# Phe-Asp

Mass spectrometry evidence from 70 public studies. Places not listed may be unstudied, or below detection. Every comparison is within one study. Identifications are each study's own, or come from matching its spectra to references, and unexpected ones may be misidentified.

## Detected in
feces (Mus musculus)	6 studies
feces (Homo sapiens)	4 studies
cecal contents (Mus musculus)	4 studies
blood serum (Homo sapiens)	3 studies
liver (Mus musculus)	2 studies
intestinal contents (Acrossocheilus fasciatus)	1 study
salivary gland (Aedes aegypti)	1 study
cultured cells (Alexandrium pacificum)	1 study
whole body (Anopheles coluzzii with Plasmodium falciparum)	1 study
hemolymph (Apis mellifera)	1 study
whole plant (Arabidopsis thaliana)	1 study
fruiting body (Auricularia heimuer)	1 study
cultured cells (Bacteria)	1 study
jejunal contents (Bos taurus)	1 study
feces (Bos taurus)	1 study
rumen fluid (Capra hircus)	1 study
root (Cucurbita pepo)	1 study
hindgut (Cyprinus carpio)	1 study
hindgut (Cyprinus carpio with Aeromonas hydrophila)	1 study
intestinal contents (Cyprinus carpio)	1 study
intestine (Danio rerio)	1 study
intestine (Eleutheronema tetradactylum)	1 study
liver (Eleutheronema tetradactylum)	1 study
cultured cells (Escherichia coli)	1 study
cecal contents (Gallus gallus)	1 study
cecum (Gallus gallus)	1 study
jejunal contents (Gallus gallus)	1 study
cultured cells (Helicobacter pylori)	1 study
HepG2 cells (Homo sapiens)	1 study
blood plasma (Homo sapiens)	1 study
diabetic foot ulcer (Homo sapiens with Staphylococcus aureus)	1 study
saliva (Homo sapiens)	1 study
urine (Homo sapiens)	1 study
A2780/DDP cells (Homo sapiens)	1 study
hepatopancreas (Macrobrachium rosenbergii)	1 study
blood serum (Mus musculus)	1 study
tumor-associated macrophages (Mus musculus)	1 study
hepatocellular carcinoma (Mus musculus)	1 study
intestine (Mus musculus)	1 study
intestinal contents (Mus musculus)	1 study
colon contents (Mus musculus)	1 study
leaf (Nicotiana tabacum)	1 study
intestine (Seriola dumerili)	1 study
midgut (Sesamia inferens)	1 study
liver (Silurus meridionalis)	1 study
intestinal contents (Siniperca chuatsi)	1 study
cultured cells (Staphylococcus aureus)	1 study
cultured cells (Streptomyces coelicolor)	1 study
mycelium (Verticillium dahliae)	1 study

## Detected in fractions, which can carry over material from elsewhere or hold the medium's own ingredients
cultured cells, culture medium (Akkermansia muciniphila)	1 study
cell suspension culture, soluble fraction (Arabidopsis thaliana)	1 study
cultured cells, culture medium (Enterococcus faecium)	1 study
cultured cells, culture medium (Lacticaseibacillus rhamnosus)	1 study
cultured cells, culture medium (Limosilactobacillus fermentum)	1 study
cultured cells, culture medium (Myxococcus xanthus)	1 study
cultured cells, culture medium (Streptomyces sp. HU2014)	1 study
synthetic bacterial community culture, culture medium (microbial community)	1 study

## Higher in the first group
cecal contents of male C57BL/6J mice; high-fat diet vs normal chow, both under normal light/dark cycle: 2x (n=6)
human urine; chronic kidney disease vs healthy: 2.5x (n=9)

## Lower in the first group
human Hep-G2 hepatoblastoma cells; menadione (2 h) vs DMSO vehicle: 1.9x (n=4)